**Fecal metabolome of pseudorabies virus-infected mice given fecal microbiota transplantation after antibiotics, compared with antibiotics alone**

Mice were given antibiotics to deplete their gut microbiota. One group then received a fecal microbiota transplant to restore it, and both groups were infected with pseudorabies virus, an alphaherpesvirus that causes severe, often fatal neurological disease in mice. Feces collected two days after infection were profiled by untargeted reverse-phase LC-MS in positive-ion mode.

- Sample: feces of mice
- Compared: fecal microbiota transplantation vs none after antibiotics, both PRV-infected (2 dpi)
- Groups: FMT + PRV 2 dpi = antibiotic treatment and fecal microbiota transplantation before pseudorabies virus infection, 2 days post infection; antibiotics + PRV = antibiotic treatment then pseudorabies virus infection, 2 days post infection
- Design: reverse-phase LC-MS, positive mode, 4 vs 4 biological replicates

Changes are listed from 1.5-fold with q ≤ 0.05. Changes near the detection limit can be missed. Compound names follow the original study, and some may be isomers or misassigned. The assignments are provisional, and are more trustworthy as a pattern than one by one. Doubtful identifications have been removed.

Of 88 compounds tested, 11 were higher and 8 lower in “FMT + PRV 2 dpi” than in “antibiotics + PRV”.

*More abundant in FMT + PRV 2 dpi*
- Cholic acid; 13x, 4/4 agree, q=0.01
- N-Acetylputrescine; 9.4x, 4/4 agree, q=0.01
- Ribose; 8.3x, 4/4 agree, q=0.02
- N-Acetylcadaverine; 7.4x, 4/4 agree, q=0.02
- N-Acetylgalactosamine; 5.5x, 4/4 agree, q=0.02
- Urobilin; 5.4x, 4/4 agree, q=0.02
- Kynurenic acid; 5.3x, 4/4 agree, q=0.03
- 5-Hydroxyindoleacetic acid; 4.6x, 4/4 agree, q=0.02
- 12,13-DiHOME; 4.6x, 4/4 agree, q=0.03
- Daidzein; 3.4x, 4/4 agree, q=0.04
- Glycitein; 2.9x, 4/4 agree, q=0.03

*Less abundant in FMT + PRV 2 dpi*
- LPC 20:4; 14x, 4/4 agree, q=0.02
- LPC 20:3; 11x, 4/4 agree, q=0.02
- LPC 22:6; 9.3x, 4/4 agree, q=0.03
- LPC 16:1; 7x, 4/4 agree, q=0.03
- LPC 14:0; 4.7x, 4/4 agree, q=0.03
- LPE 18:1; 3.5x, 4/4 agree, q=0.03
- LPC 18:1; 2.7x, 4/4 agree, q=0.03
- LPC 18:2; 2.5x, 4/4 agree, q=0.03

The compounds that are higher after transplantation are mostly products of gut bacteria: unconjugated cholic acid, urobilin, N-acetylated putrescine and cadaverine, and the isoflavone aglycones daidzein and glycitein, which bacteria release from dietary glycosides. Lysophosphatidylcholines with several different acyl chains accumulate instead in feces from antibiotic-treated mice without transplantation. The contrast therefore mainly reflects whether a gut microbiota is present, not the viral infection itself.